**Methyl vanillate sulfate**

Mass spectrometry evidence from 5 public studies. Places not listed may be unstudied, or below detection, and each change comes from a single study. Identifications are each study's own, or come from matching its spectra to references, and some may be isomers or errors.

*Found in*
urine (Homo sapiens): 2 studies
blood plasma (Homo sapiens): 1 study
blood serum (Homo sapiens): 1 study
blood plasma (Mus musculus): 1 study

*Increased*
urine (spot and 24-h) of adults in an inpatient feeding trial | ultra-processed diet vs unprocessed diet (2 weeks each, crossover) | 3.9x (n=20)